2-Aminopimelic acid

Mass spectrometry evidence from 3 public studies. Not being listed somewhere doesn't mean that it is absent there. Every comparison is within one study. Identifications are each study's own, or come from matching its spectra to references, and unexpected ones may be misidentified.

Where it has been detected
• cultured cells (Escherichia coli) — 1 study
• U2OS cells (Homo sapiens) — 1 study
• cultured cells (Staphylococcus aureus) — 1 study

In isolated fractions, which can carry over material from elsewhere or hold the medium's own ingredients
• cell suspension culture, soluble fraction (Arabidopsis thaliana) — 1 study

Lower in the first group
• human serum vs RPMI medium, in Staphylococcus aureus strain BPH2900 cells: 1.6-fold (n=6)
• human serum vs RPMI medium, in Staphylococcus aureus strain BPH2947 cells: 1.6-fold (n=6)